# Pheophytin a

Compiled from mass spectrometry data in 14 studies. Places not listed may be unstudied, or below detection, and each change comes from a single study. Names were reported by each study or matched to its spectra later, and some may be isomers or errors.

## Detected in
feces (Homo sapiens)  2 studies
grain (Oryza sativa)  2 studies
leaf (Amaranthus caudatus)  1 study
leaf (Amaranthus cruentus)  1 study
leaf (Amaranthus hypochondriacus)  1 study
seedling (Arabidopsis thaliana)  1 study
cultured cells (Chaetoceros tenuissimus)  1 study
feces (Felis catus)  1 study
cultured cells (Gephyrocapsa oceanica)  1 study
cecal contents (Mus musculus)  1 study
feces (Mus musculus)  1 study
cultured cells (Synechococcus sp.)  1 study
leaf (Vitis vinifera)  1 study
sinking marine particles (microbial community)  1 study

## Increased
mature unmilled grains of Asian rice (Oryza sativa) varieties; black rice varieties vs brown rice varieties: 11x (n=4)
mature unmilled grains of Asian rice (Oryza sativa) varieties; black rice varieties vs red rice varieties: 7.4x (n=24)
dehusked grain of Hassawi red rice (Oryza sativa); hd4 mutant vs wild type: 8.7x (n=3)
dehusked grain of Hassawi red rice (Oryza sativa); multiplex Hd2/Hd4/Hd5/GS3/GN1a/Sd1 mutant vs wild type: 12x (n=3)

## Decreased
leaves of field-grown Vitis vinifera 'Malvasia Fina' vines; esca scorched leaves vs healthy vines: 1.7x (n=6)
sinking particles (marine snow) collected by net trap in the North Pacific Subtropical Gyre; 300 m vs 150 m depth: 3.9x (n=13)